Metabolites detected in rat brain after sham surgery (negative-ion LC-MS)

Brains were collected from rats that went through the surgical steps of a stroke model without having an artery blocked. They serve as the control for a study of middle cerebral artery occlusion and astaxanthin treatment. Tissue extracts were profiled by untargeted reverse-phase liquid chromatography–mass spectrometry in negative ion mode, which favours acids, nucleotides, sugar phosphates and free fatty acids.

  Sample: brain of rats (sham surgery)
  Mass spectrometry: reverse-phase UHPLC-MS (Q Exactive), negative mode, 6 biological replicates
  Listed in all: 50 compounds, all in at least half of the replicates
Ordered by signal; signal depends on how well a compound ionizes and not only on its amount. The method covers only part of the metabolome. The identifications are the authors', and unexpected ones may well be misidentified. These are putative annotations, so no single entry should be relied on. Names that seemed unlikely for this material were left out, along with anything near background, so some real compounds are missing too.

| rank | metabolite |
| --- | --- |
| 1 | Docosahexaenoic acid |
| 2 | Arachidonic acid |
| 3 | Stearic acid |
| 4 | Taurine |
| 5 | myo-Inositol 1-phosphate |
| 6 | Hypoxanthine |
| 7 | Aspartic acid |
| 8 | LPE 16:0 |
| 9 | Inosine |
| 10 | Glutamine |
| 11 | PC 16:0_18:1 |
| 12 | Malic acid |
| 13 | Xanthine |
| 14 | myo-Inositol |
| 15 | Citric acid |
| 16 | PG 34:1 |
| 17 | Creatine |
| 18 | Phosphoethanolamine |
| 19 | N-Acetylneuraminic acid |
| 20 | EPA |
| 21 | Cholesterol sulfate |
| 22 | Tryptophan |
| 23 | GDP |
| 24 | Threonine |
| 25 | Uridine |
| 26 | N-Acetylglucosamine 6-phosphate |
| 27 | 6-Phosphogluconic acid |
| 28 | Cysteine-glutathione disulfide |
| 29 | Glutathione disulfide |
| 30 | PE 38:4 |
| 31 | FA 18:3 |
| 32 | Serine |
| 33 | Pantothenic acid |
| 34 | Glycerophosphoric acid |
| 35 | Allantoin |
| 36 | Glycerophosphoethanolamine |
| 37 | UDP-glucose |
| 38 | CDP-ethanolamine |
| 39 | Ala-Glu |
| 40 | GTP |
| 41 | Cystathionine |
| 42 | Guanosine |
| 43 | Cysteinesulfinic acid |
| 44 | Deoxycytidine |
| 45 | Adenylosuccinic acid |
| 46 | CDP |
| 47 | gamma-Glu-Cys |
| 48 | Indoxyl sulfate |
| 49 | 1-Methyladenosine |
| 50 | Gluconic acid |

The free polyunsaturated fatty acids of neural membranes, docosahexaenoic and arachidonic acid, lead the list, followed by stearic acid, taurine, inositol phosphate and the purine breakdown products hypoxanthine, inosine and xanthine. Free fatty acids and purine catabolites can build up in brain tissue within minutes of death, so their levels partly reflect how quickly the tissue was frozen.